== LPC 22:5 ==

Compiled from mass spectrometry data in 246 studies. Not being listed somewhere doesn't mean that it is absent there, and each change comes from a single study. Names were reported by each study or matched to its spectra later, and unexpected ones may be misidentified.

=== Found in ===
- blood serum (Homo sapiens) [37 studies]
- blood plasma (Homo sapiens) [29 studies]
- blood serum (Mus musculus) [21 studies]
- liver (Mus musculus) [15 studies]
- blood plasma (Mus musculus) [9 studies]
- blood serum (Rattus norvegicus) [7 studies]
- heart (Mus musculus) [6 studies]
- blood plasma (Bos taurus) [3 studies]
- blood serum (Bos taurus) [3 studies]
- colon (Mus musculus) [3 studies]
- blood plasma (Sus scrofa) [3 studies]
- blood serum (Capra hircus) [2 studies]
- blood plasma (Gallus gallus) [2 studies]
- liver (Homo sapiens) [2 studies]
- colorectal tumor (Homo sapiens) [2 studies]
- skeletal muscle (Homo sapiens) [2 studies]
- gastrocnemius muscle (Mus musculus) [2 studies]
- hippocampus (Mus musculus) [2 studies]
- colon contents (Mus musculus) [2 studies]
- testis (Mus musculus) [2 studies]
- feces (Mus musculus) [2 studies]
- brain (Mus musculus) [2 studies]
- blood serum (Ovis aries) [2 studies]
- blood plasma (Rattus norvegicus) [2 studies]
- blood serum (Sus scrofa) [2 studies]
- coral fragment (Acropora digitifera) [1 study]
- skin (Anas platyrhynchos) [1 study]
- liver (Aquarana catesbeiana) [1 study]
- coelomic fluid (Azumapecten farreri) [1 study]
- liver (Bos grunniens) [1 study]
- ovary (Canis lupus familiaris) [1 study]
- blood plasma (Canis lupus familiaris) [1 study]
- liver (Canis lupus familiaris) [1 study]
- blood plasma (Capra hircus) [1 study]
- liver (Capra hircus) [1 study]
- ovary (Capra hircus) [1 study]
- uterus (Capra hircus) [1 study]
- visceral mass (Corbicula fluminea) [1 study]
- sperm (Crassostrea gigas) [1 study]
- oocytes (Crassostrea gigas) [1 study]
- intestinal contents (Cyprinus carpio) [1 study]
- kidney marrow (Danio rerio) [1 study]
- hepatopancreas (Eriocheir sinensis) [1 study]
- blood plasma (Gallus gallus with Mycoplasma synoviae) [1 study]
- cecum (Gallus gallus) [1 study]
- blood (Homo sapiens) [1 study]
- HONE-1 cells (Homo sapiens) [1 study]
- CEM-T4 cells (Homo sapiens) [1 study]
- MOLT-4 cells (Homo sapiens) [1 study]
- ED cells (Homo sapiens) [1 study]
- MT-4 cells (Homo sapiens) [1 study]
- TL-Om1 cells (Homo sapiens) [1 study]
- aortic valve (Homo sapiens) [1 study]
- HCT116 cells (Homo sapiens) [1 study]
- heart left ventricle (Homo sapiens) [1 study]
- diabetic foot ulcer (Homo sapiens with Staphylococcus aureus) [1 study]
- AGS cells (Homo sapiens) [1 study]
- saliva (Homo sapiens) [1 study]
- HEC-1-B cells (Homo sapiens) [1 study]
- left atrial appendage (Homo sapiens) [1 study]
- N/TERT-1 cells (Homo sapiens) [1 study]
- kidney (Homo sapiens) [1 study]
- breast milk (Homo sapiens) [1 study]
- podocytes (Homo sapiens) [1 study]
- A2780/DDP cells (Homo sapiens) [1 study]
- blood plasma (Homo sapiens with Trypanosoma brucei) [1 study]
- blood plasma (Homo sapiens with Plasmodium falciparum) [1 study]
- activated T cells (Homo sapiens) [1 study]
- colorectum (Homo sapiens) [1 study]
- OVCAR-8 cells (Homo sapiens) [1 study]
- follicular fluid (Homo sapiens) [1 study]
- cerebral cortex (Homo sapiens) [1 study]
- anterior insular cortex (Macaca fascicularis) [1 study]
- parietal cortex (Macaca fascicularis) [1 study]
- primary visual cortex (Macaca fascicularis) [1 study]
- colon (Macaca fascicularis) [1 study]
- hepatopancreas (Macrobrachium rosenbergii) [1 study]
- intestinal contents (Micropterus salmoides) [1 study]
- blood serum (Moschus berezovskii) [1 study]
- duodenal contents (Mus musculus) [1 study]
- jejunal contents (Mus musculus) [1 study]
- ileal contents (Mus musculus) [1 study]
- tumor-associated macrophages (Mus musculus) [1 study]
- cecal contents (Mus musculus) [1 study]
- oral squamous cell carcinoma (Mus musculus) [1 study]
- femur (Mus musculus) [1 study]
- group 2 innate lymphoid cells (Mus musculus) [1 study]
- hepatocellular carcinoma (Mus musculus) [1 study]
- jejunum (Mus musculus) [1 study]
- BV-2 cells (Mus musculus) [1 study]
- intestinal contents (Mus musculus) [1 study]
- skin wound (Mus musculus) [1 study]
- skeletal muscle (Mus musculus) [1 study]
- skin (Mus musculus) [1 study]
- C2C12 cells (Mus musculus) [1 study]
- milk (Mus musculus) [1 study]
- liver tumor (Mus musculus) [1 study]
- gut contents (Mus musculus) [1 study]
- brown adipose tissue (Mus musculus) [1 study]
- kidney (Mus musculus) [1 study]
- cerebral cortex (Mus musculus) [1 study]
- macrophages (Mus musculus) [1 study]
- ovary (Mytilus edulis) [1 study]
- testis (Mytilus edulis) [1 study]
- longissimus dorsi muscle (Oryctolagus cuniculus) [1 study]
- abdominal aorta (Oryctolagus cuniculus) [1 study]
- blood plasma (Ovis aries) [1 study]
- skeletal muscle satellite cells (Ovis aries) [1 study]
- longissimus dorsi muscle (Ovis aries) [1 study]
- esophagus (Rattus norvegicus) [1 study]
- liver (Rattus norvegicus) [1 study]
- lung (Rattus norvegicus) [1 study]
- myocardium (Rattus norvegicus) [1 study]
- intestinal contents (Rattus norvegicus) [1 study]
- hippocampus (Rattus norvegicus) [1 study]
- liver (Silurus meridionalis) [1 study]
- intestinal contents (Siniperca chuatsi) [1 study]
- biceps femoris muscle (Sus scrofa) [1 study]
- jejunum (Sus scrofa) [1 study]
- abdominal subcutaneous adipose tissue (Sus scrofa) [1 study]
- perivascular adipose tissue (Sus scrofa) [1 study]
- bone marrow adipose tissue (Sus scrofa) [1 study]
- epicardial adipose tissue (Sus scrofa) [1 study]
- omental adipose tissue (Sus scrofa) [1 study]
- subcutaneous adipose tissue (Sus scrofa) [1 study]
- intermuscular adipose tissue (Sus scrofa) [1 study]
- mammary adipose tissue (Sus scrofa) [1 study]
- pericardial adipose tissue (Sus scrofa) [1 study]
- perirenal adipose tissue (Sus scrofa) [1 study]
- spleen-associated adipose tissue (Sus scrofa) [1 study]
- liver (Sus scrofa) [1 study]
- ileum (Sus scrofa) [1 study]
- seminal plasma (Tursiops truncatus) [1 study]

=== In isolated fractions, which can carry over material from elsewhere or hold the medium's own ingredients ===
- duodenum, mucus (Camelus bactrianus) [1 study]
- jejunum, mucus (Camelus bactrianus) [1 study]
- ileum, mucus (Camelus bactrianus) [1 study]
- hepatocytes, lipid droplets (Mus musculus) [1 study]

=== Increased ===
- steroid-induced ONFH stage I/II vs healthy controls [blood plasma of adult humans]: 1.9× (n=10)
- steroid-induced ONFH stage III/IV vs healthy controls [blood plasma of adult humans]: 1.7× (n=19)
- traumatic ONFH stage I/II vs healthy controls [blood plasma of adult humans]: 1.6× (n=13)
- traumatic ONFH stage III/IV vs healthy controls [blood plasma of adult humans]: 1.9× (n=32)
- high-fat diet vs normal diet, both with LPS [blood serum of LPS-treated mice]: 2.8× (n=6)
- summer heat stress vs normal conditions, growing heifers [blood serum of Holstein dairy cattle]: 1.8× (n=6)
- 30% alcohol (8 weeks) vs no alcohol [duodenal contents of male C57BL/6 mice]: 5.6× (n=6)
- quercetin (100 mg/kg, 14 days) vs saline, both with reflux esophagitis [lower esophagus of male Wistar rats]: 2.5× (n=6)
- hepatocyte PGC-1α4 overexpression vs Alb-Cre control, females on MASLD diet [liver of female mice fed a high-fat, high-fructose, cholesterol-rich diet]: 1.7× (n=10)

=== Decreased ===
- cisplatin (10 µM, 24 h) vs control [cisplatin-resistant human A2780/DDP ovarian cancer cells]: 6.7× (n=3)
- FH-deficient RCC vs no-tumor controls [human blood plasma]: 2× (n=10)
- ethanol-fed (alcoholic liver injury) vs control diet, both gavaged with PBS [serum of mice]: 1.7× (n=5)
- carbapenem-susceptible K. pneumoniae sepsis vs culture-negative sepsis [serum of adult sepsis patients]: 1.6× (n=15)
- carbapenem-resistant K. pneumoniae sepsis vs culture-negative sepsis [serum of adult sepsis patients]: 1.7× (n=15)
- forced-swimming fatigue vs normal control [serum of Sprague-Dawley rats]: 2.6× (n=3)
- castration-resistant vs hormone-sensitive prostate cancer [blood serum of men with prostate cancer]: 2.4× (n=6)
- fatal vs asymptomatic COVID-19 [serum of adult COVID-19 patients without major comorbidities]: 1.8× (n=16)
- brown adipocyte-like differentiation (96 h) vs undifferentiated, wild type [mouse C2C12 cells]: 2.3× (n=3)
- surgically induced reflux esophagitis vs sham surgery, both given saline [lower esophagus of male Wistar rats]: 1.6× (n=6)
- two-hit HFpEF (high-fat diet + L-NAME) vs control [heart tissue of mice]: 2× (n=3)
- Taz knockout vs wild type, both on control chow [heart of mice]: 35× (n=6)
- ischemia-reperfusion injury (45 days) vs uninjured, aged mice [kidneys of male C57BL/6J mice]: 1.9× (n=3)
- aged (12 months) vs young (8 weeks), both after ischemia-reperfusion injury [kidneys of male C57BL/6J mice]: 1.8× (n=3)

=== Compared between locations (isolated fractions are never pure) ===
- ileal vs duodenal Peyer's patches [Camelus bactrianus mucus]: 4.5× higher (n=6)